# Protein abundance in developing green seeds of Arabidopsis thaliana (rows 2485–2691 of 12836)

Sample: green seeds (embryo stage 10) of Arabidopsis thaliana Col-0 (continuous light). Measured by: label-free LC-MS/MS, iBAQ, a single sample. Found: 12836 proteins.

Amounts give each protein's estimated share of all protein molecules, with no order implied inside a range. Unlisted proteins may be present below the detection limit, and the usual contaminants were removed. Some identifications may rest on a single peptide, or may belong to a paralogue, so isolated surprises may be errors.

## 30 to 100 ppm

| gene name | protein |
| --- | --- |
| 2ODDC23.1 | Homoarginine-6-hydroxylase 2-ODD-C23.1 |
| 4CL4 | 4-coumarate--CoA ligase 4 |
| AAE18 | Probable acyl-activating enzyme 18, peroxisomal |
| AAH | Allantoate deiminase |
| ABCB25 | ABC transporter B family member 25, mitochondrial |
| ABCF3 | ABC transporter F family member 3 |
| ABCG20 | ABC transporter G family member 20 |
| ACS | Acetyl-coenzyme A synthetase, chloroplastic/glyoxysomal |
| AGD8 | Probable ADP-ribosylation factor GTPase-activating protein AGD8 |
| AGO5 | Protein argonaute 5 |
| AHASS1 | Acetolactate synthase small subunit 1, chloroplastic |
| ALY3 | THO complex subunit 4C |
| APL2 | Glucose-1-phosphate adenylyltransferase large subunit 2, chloroplastic |
| APT3 | Adenine phosphoribosyltransferase 3 |
| APXT | L-ascorbate peroxidase T, chloroplastic |
| ARL8A | ADP-ribosylation factor-like protein 8a |
| ARP7 | Actin-related protein 7 |
| ASN2 | Asparagine synthetase [glutamine-hydrolyzing] 2 |
| At1g10310 | NADPH-dependent pterin aldehyde reductase |
| At1g11930 | Pyridoxal phosphate homeostasis protein |
| At1g13830 | Carbohydrate-binding X8 domain superfamily protein |
| At1g14170 | F7A19.25 protein |
| At1g20880 | RNA-binding (RRM/RBD/RNP motifs) family protein |
| At1g27990 | AT1G27990 protein |
| At1g29370 | GBF-interacting protein 1 N-terminal domain-containing protein |
| AT1G32280 |  |
| At1g33810 | Uncharacterized protein |
| At1g44820 | At1g44820 |
| At1g44835 | YbaK/aminoacyl-tRNA synthetase-associated domain-containing protein |
| At1g60070 | AP-1 complex subunit gamma-2 |
| At1g61670 | Lung seven transmembrane receptor family protein |
| At1g64880 | S5 DRBM domain-containing protein |
| At1g65150 | T23K8.6 |
| At1g66070 | Eukaryotic translation initiation factor 3 subunit J |
| At1g70650 | Uncharacterized protein |
| At1g75170 | Sec14p-like phosphatidylinositol transfer family protein |
| At1g76810 | Translation initiation factor IF-2 like protein |
| At1g80480 | CobW C-terminal domain-containing protein |
| At2g02050 | NADH dehydrogenase [ubiquinone] 1 beta subcomplex subunit 7 |
| At2g23820 | 5'-deoxynucleotidase |
| At2g25430 | Putative clathrin assembly protein At2g25430 |
| At2g25670 | (thale cress) hypothetical protein |
| At2g27680 | At2g27680/F15K20.22 |
| At2g34560 | (thale cress) hypothetical protein |
| At2g35820 | Uncharacterized protein At2g35820 |
| At2g36290 | Alpha/beta-Hydrolases superfamily protein |
| At2g44760 | Dihydroorotate dehydrogenase (DUF3598) |
| At3g12130 | Zinc finger CCCH domain-containing protein 36 |
| At3g12260 | NADH dehydrogenase [ubiquinone] 1 alpha subcomplex subunit 6 |
| At3g15290 | (thale cress) hypothetical protein |
| At3g21140 | Pyridoxamine 5'-phosphate oxidase family protein |
| At3g23300 | Probable methyltransferase PMT1 |
| At3g28720 | (thale cress) hypothetical protein |
| At3g50780 | BTB/POZ domain-containing protein At3g50780 |
| At3g55430 | glucan endo-1,3-beta-D-glucosidase |
| At3g58600 | Adaptin ear-binding coat-associated protein 1 NECAP-1 |
| AT3G61540 |  |
| At4g01897 | At4g01897 |
| At4g03020 | Transducin family protein |
| At4g08310 | AT4G08310 protein |
| At4g10280 | (thale cress) hypothetical protein |
| At4g11790 | Uncharacterized protein AT4g11790 |
| At4g12590 | ER membrane protein complex subunit 3 |
| At4g17280 | Cytochrome b561 and DOMON domain-containing protein At4g17280 |
| At4g18030 | Probable methyltransferase PMT14 |
| At4g20460 | Probable UDP-arabinose 4-epimerase 3 |
| At4g20830 | Berberine bridge enzyme-like 19 |
| At4g22360 | SWIB complex BAF60b domain-containing protein |
| At4g26550 | Vesicle transport protein |
| At4g26790 | GDSL esterase/lipase At4g26790 |
| At4g26910 | Dihydrolipoyllysine-residue succinyltransferase component of 2-oxoglutarate dehydrogenase complex 2, mitochondrial |
| At4g27120 | DDRGK domain-containing protein 1 |
| At4g28300 | Formin-like protein (DUF1421) |
| At4g30220 | Probable small nuclear ribonucleoprotein F |
| At4g32130 | ER membrane protein complex subunit 7 homolog |
| At4g34215 | Probable carbohydrate esterase At4g34215 |
| At4g37310 | Cytochrome P450 like protein |
| At4g38370 | Phosphoglycerate mutase family protein |
| At5g08160 | non-specific serine/threonine protein kinase |
| At5g11680 | Classical AGP protein |
| At5g14540 | AT5G14540 protein |
| AT5G22460 |  |
| At5g37475 | Eukaryotic translation initiation factor 3 subunit J |
| At5g42320 | Zn-dependent exopeptidases superfamily protein |
| At5g47890 | NADH dehydrogenase [ubiquinone] 1 alpha subcomplex subunit 2 |
| At5g52420 | DUF7733 domain-containing protein |
| At5g57330 | glucose-6-phosphate 1-epimerase |
| At5g57460 | AT5G57460 protein |
| At5g58090 | Glucan endo-1,3-beta-glucosidase 6 |
| At5g58100 | Transmembrane protein |
| At5g64400 | (thale cress) hypothetical protein |
| At5g66150 | Probable alpha-mannosidase At5g66150 |
| At5g67630 | RuvB-like helicase |
| ATR1 | NADPH--cytochrome P450 reductase 1 |
| ATR2 | NADPH--cytochrome P450 reductase 2 |
| ATTI4 | Defensin-like protein 196 |
| AXR1 | NEDD8-activating enzyme E1 regulatory subunit AXR1 |
| AXR4 | Protein AUXIN RESPONSE 4 |
| BGLU25 | Probable inactive beta-glucosidase 25 |
| CAND1 | Cullin-associated NEDD8-dissociated protein 1 |
| CAND7 | Protein CANDIDATE G-PROTEIN COUPLED RECEPTOR 7 |
| CFIS2 | Pre-mRNA cleavage factor Im 25 kDa subunit 2 |
| CID11 | Polyadenylate-binding protein-interacting protein 11 |
| CINV1 | Alkaline/neutral invertase CINV1 |
| CKX2 | Cytokinin dehydrogenase 2 |
| CLPR3 | ATP-dependent Clp protease proteolytic subunit-related protein 3, chloroplastic |
| CLPT2 | ATP-dependent Clp protease ATP-binding subunit CLPT2, chloroplastic |
| CML14 | Probable calcium-binding protein CML14 |
| COBL2 | COBRA-like protein 2 |
| COG5 | Conserved oligomeric Golgi complex subunit 5 |
| COQ3 | Ubiquinone biosynthesis O-methyltransferase, mitochondrial |
| CpNIFS3 | Probable L-cysteine desulfhydrase, chloroplastic |
| CSP41B | Chloroplast stem-loop binding protein of 41 kDa b, chloroplastic |
| CTU2 | Cytoplasmic tRNA 2-thiolation protein 2 |
| CYTC-2 | Cytochrome c-2 |
| D2HGDH | D-2-hydroxyglutarate dehydrogenase, mitochondrial |
| DAAT | D-amino-acid transaminase, chloroplastic |
| DEK2 | DEK domain-containing chromatin-associated protein 2 |
| DEX1 | Protein DEFECTIVE IN EXINE FORMATION 1 |
| EPSIN1 | Clathrin interactor EPSIN 1 |
| EXL2 | Protein EXORDIUM-like 2 |
| FHY | Bifunctional riboflavin kinase/FMN phosphatase |
| FMT | Clustered mitochondria protein |
| FSD2 | Superoxide dismutase [Fe] 2, chloroplastic |
| FYPP3 | Phytochrome-associated serine/threonine-protein phosphatase 3 |
| GAMMA-ADR | AP-1 complex subunit gamma-1 |
| GASA3 | Gibberellin-regulated protein 3 |
| GEBPL | GLABROUS1 enhancer-binding protein-like |
| GSTT1 | Glutathione S-transferase T1 |
| GSTU16 | Glutathione S-transferase U16 |
| GT7 | Putative glycosyltransferase 7 |
| HDT2 | Histone deacetylase HDT2 |
| HISN2 | Histidine biosynthesis bifunctional protein hisIE, chloroplastic |
| HIT4 | Protein HEAT INTOLERANT 4 |
| HOZ | Non-canonical heme oxygenase HOZ, chloroplastic |
| HP30-1 | Chloroplastic import inner membrane translocase subunit HP30-1 |
| IMPL1 | Phosphatase IMPL1, chloroplastic |
| INVB | Probable alkaline/neutral invertase B |
| IP5P1 | Type I inositol polyphosphate 5-phosphatase 1 |
| ITPK4 | Inositol 1,3,4-trisphosphate 5/6-kinase 4 |
| LAC3 | Laccase-3 |
| LKR/SDH | Alpha-aminoadipic semialdehyde synthase |
| LSM2 | Sm-like protein LSM2 |
| MAP70.1 | Microtubule-associated protein 70-1 |
| MENB | 1,4-dihydroxy-2-naphthoyl-CoA synthase, peroxisomal |
| MIC10 | MICOS complex subunit MIC10 |
| ML3 | MD-2-related lipid-recognition protein 3 |
| MORF9 | Multiple organellar RNA editing factor 9, chloroplastic |
| MPK6 | Mitogen-activated protein kinase 6 |
| NMT3 | Phosphoethanolamine N-methyltransferase 3 |
| NRPB11 | DNA-directed RNA polymerases II, IV and V subunit 11 |
| NUP98A | Nuclear pore complex protein NUP98A |
| OBL1 | Triacylglycerol lipase OBL1 |
| PAP18 | Purple acid phosphatase 18 |
| PAP4 | Probable plastid-lipid-associated protein 4, chloroplastic |
| PATL2 | Patellin-2 |
| PDCB2 | PLASMODESMATA CALLOSE-BINDING PROTEIN 2 |
| PDIL5-3 | Protein disulfide-isomerase 5-3 |
| PDR2 | Probable manganese-transporting ATPase PDR2 |
| PEPR1 | Leucine-rich repeat receptor-like protein kinase PEPR1 |
| PFD4 | Prefoldin subunit 4 |
| PHOS32 | Universal stress protein PHOS32 |
| PIP | Proline iminopeptidase |
| PIP2-1 | Aquaporin PIP2-1 |
| PIRL9 | Plant intracellular Ras-group-related LRR protein 9 |
| PME18 | Pectinesterase/pectinesterase inhibitor 18 |
| PORC | Protochlorophyllide reductase C, chloroplastic |
| PP2AB1 | Serine/threonine protein phosphatase 2A 55 kDa regulatory subunit B alpha isoform |
| PPL1 | PsbP-like protein 1, chloroplastic |
| PUR7 | Phosphoribosylaminoimidazole-succinocarboxamide synthase, chloroplastic |
| PUX1 | Plant UBX domain-containing protein 1 |
| PYD2 | Dihydropyrimidinase |
| RABA1E | Ras-related protein RABA1e |
| RABA4A | Ras-related protein RABA4a |
| RAD23A | Probable ubiquitin receptor RAD23a |
| RE | Protein RETICULATA, chloroplastic |
| RER3 | Protein RETICULATA-RELATED 3, chloroplastic |
| RNP1 | Heterogeneous nuclear ribonucleoprotein 1 |
| RPL17 | Large ribosomal subunit protein bL17c |
| RPP1C | Large ribosomal subunit protein P1y |
| RPS21B | Small ribosomal subunit protein eS21z |
| RPS25D | Small ribosomal subunit protein eS25x |
| RRA3 | Arabinosyltransferase RRA3 |
| RS2Z33 | Serine/arginine-rich splicing factor RS2Z33 |
| SBE2.1 | 1,4-alpha-glucan-branching enzyme 2-1, chloroplastic/amyloplastic |
| SC35 | Serine/arginine-rich splicing factor SC35 |
| SCPL29 | Serine carboxypeptidase-like 29 |
| SG1 | protein SLOW GREEN 1, chloroplastic |
| SMT3 | 24-methylenesterol C-methyltransferase 3 |
| SNF4 | Sucrose nonfermenting 4-like protein |
| SPT6 | Transcription elongation factor SPT6 homolog |
| SSL4 | Protein STRICTOSIDINE SYNTHASE-LIKE 4 |
| SSRP1 | FACT complex subunit SSRP1 |
| STY17 | Serine/threonine-protein kinase STY17 |
| SUS3 | Sucrose synthase 3 |
| SYNC3 | Asparagine--tRNA ligase, cytoplasmic 3 |
| TDX | TPR repeat-containing thioredoxin TDX |
| TPR3 |  |
| TPS7 | Probable alpha,alpha-trehalose-phosphate synthase [UDP-forming] 7 |
| UBC3 | Ubiquitin-conjugating enzyme E2 3 |
| UGT71B1 | UDP-glycosyltransferase 71B1 |
| UPF1 | Regulator of nonsense transcripts 1 homolog |
| UPL2 | E3 ubiquitin-protein ligase UPL2 |
| URH2 | Probable uridine nucleosidase 2 |
| VHA-H | V-type proton ATPase subunit H |
| VIK | Serine/threonine-protein kinase VIK |
| VIP1 | Transcription factor VIP1 |